Lacto-N-tetraose

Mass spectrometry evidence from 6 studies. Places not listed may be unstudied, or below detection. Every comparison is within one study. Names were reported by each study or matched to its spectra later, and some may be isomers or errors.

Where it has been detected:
* breast milk (Homo sapiens)  3 studies
* feces (Homo sapiens)  2 studies
* milk (Sus scrofa)  1 study

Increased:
* stool of human infants vs stool of postpartum mothers; infants vs their mothers, 3 months postpartum: 150x (n=41)

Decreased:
* human breast milk from lactating women; lactational mastitis in remission vs healthy: 1.6x (n=15)